Seed metabolites of vegetable versus grain faba bean cultivars at 45 days after anthesis

Developing whole seeds of the vegetable faba bean cultivar TongCanXian No.7 and the grain cultivar QiDou No.2, grown in the same field, were collected 45 days after anthesis. They were analysed by untargeted reverse-phase LC-MS in positive ion mode. Vegetable-type faba beans are harvested as immature green seeds, whereas grain types are grown to dry maturity.

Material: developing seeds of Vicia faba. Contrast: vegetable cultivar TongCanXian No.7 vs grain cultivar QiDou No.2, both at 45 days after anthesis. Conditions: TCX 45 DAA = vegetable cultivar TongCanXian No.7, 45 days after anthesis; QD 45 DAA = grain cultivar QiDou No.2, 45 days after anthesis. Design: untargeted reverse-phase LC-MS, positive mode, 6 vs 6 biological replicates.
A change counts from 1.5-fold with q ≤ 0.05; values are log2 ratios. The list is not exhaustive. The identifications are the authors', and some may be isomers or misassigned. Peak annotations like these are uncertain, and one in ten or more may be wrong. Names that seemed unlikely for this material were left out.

Of 38 compounds compared, 7 were higher and 4 lower in “TCX 45 DAA” than in “QD 45 DAA”.

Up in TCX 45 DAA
Name	Log2 ratio	q
Cytidine	+2.8	0.002
S-Adenosylmethionine	+1.8	0.001
5'-Methylthioadenosine	+1.5	0.0002
ADP	+1.1	0.0002
CDP-choline	+1.0	0.002
Argininosuccinic acid	+0.7	0.005
1-Pyrroline-5-carboxylic acid	+0.6	0.01

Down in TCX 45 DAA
Metabolite	Log2 ratio	q
Glycerophosphocholine	-1.8	0.002
Citric acid	-1.5	0.002
Betaine	-1.0	0.002
Choline	-0.8	0.005

The vegetable cultivar has more cytidine, S-adenosylmethionine and 5'-methylthioadenosine, and less glycerophosphocholine, betaine and citric acid.